**14,15-DiHETrE**

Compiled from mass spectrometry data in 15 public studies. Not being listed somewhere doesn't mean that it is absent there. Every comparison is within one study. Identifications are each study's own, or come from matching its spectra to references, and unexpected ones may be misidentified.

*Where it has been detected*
* liver (Mus musculus) — 5 studies
* uterus (Capra hircus) — 1 study
* HD11 cells (Gallus gallus) — 1 study
* blood plasma (Homo sapiens) — 1 study
* blood serum (Homo sapiens) — 1 study
* oral squamous cell carcinoma (Mus musculus) — 1 study
* blood serum (Mus musculus) — 1 study
* kidney (Mus musculus) — 1 study
* blood plasma (Mus musculus) — 1 study
* bronchoalveolar lavage fluid (Mus musculus) — 1 study
* bronchoalveolar lavage fluid (Mus musculus with Influenza A virus) — 1 study
* blood serum (Rattus norvegicus) — 1 study

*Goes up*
* influenza X31 infection (day 7) vs mock [bronchoalveolar lavage fluid of C57BL/6 mice]: 2.2× (n=10)
* influenza PR8 infection, 200 PFU (day 7) vs mock [bronchoalveolar lavage fluid of C57BL/6 mice]: 6.1× (n=10)
* influenza PR8 infection (6 days) vs mock (PBS, 19 days) [bronchoalveolar lavage fluid of C57BL/6 mice]: 8.7× (n=4)
* influenza PR8 infection (9 days) vs mock (PBS, 19 days) [bronchoalveolar lavage fluid of C57BL/6 mice]: 14× (n=4)
* influenza PR8 infection (11 days) vs mock (PBS, 19 days) [bronchoalveolar lavage fluid of C57BL/6 mice]: 8.1× (n=4)
* influenza PR8 infection (13 days) vs mock (PBS, 19 days) [bronchoalveolar lavage fluid of C57BL/6 mice]: 4.2× (n=3)
* influenza PR8 infection (day 6) vs PBS mock [bronchoalveolar lavage fluid of C57BL/6 mice]: 3× (n=5)
* influenza PR8 infection (day 9) vs PBS mock [bronchoalveolar lavage fluid of C57BL/6 mice]: 11× (n=5)
* influenza PR8 infection (day 11) vs PBS mock (day 11) [bronchoalveolar lavage fluid of C57BL/6 mice]: 2.9× (n=5)
* influenza X31 day 5 vs mock (PBS, day 13) [bronchoalveolar lavage fluid of C57BL/6 mice]: 2.8× (n=4)
* influenza X31 day 7 vs mock (PBS, day 13) [bronchoalveolar lavage fluid of C57BL/6 mice]: 4.2× (n=4)
* influenza PR8 day 6 vs mock (PBS, day 13) [bronchoalveolar lavage fluid of C57BL/6 mice]: 4.5× (n=4)
* influenza PR8 day 9 vs mock (PBS, day 13) [bronchoalveolar lavage fluid of C57BL/6 mice]: 6.8× (n=4)
* L. reuteri LR21 treatment vs none, both with LPS [chicken HD11 macrophage cells]: 2800× (n=5)